PE O-16:1_20:3

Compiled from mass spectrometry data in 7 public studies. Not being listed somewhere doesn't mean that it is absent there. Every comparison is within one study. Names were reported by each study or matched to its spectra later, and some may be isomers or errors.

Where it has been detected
  blood serum (Homo sapiens) — 2 studies
  uterus (Capra hircus) — 1 study
  breast cancer xenograft (Homo sapiens with Mus musculus) — 1 study
  breast cancer xenograft (Homo sapiens with Mus musculus with Gallus gallus) — 1 study
  NCI-H460 cells (Homo sapiens) — 1 study
  heart (Mus musculus) — 1 study
  kidney (Mus musculus) — 1 study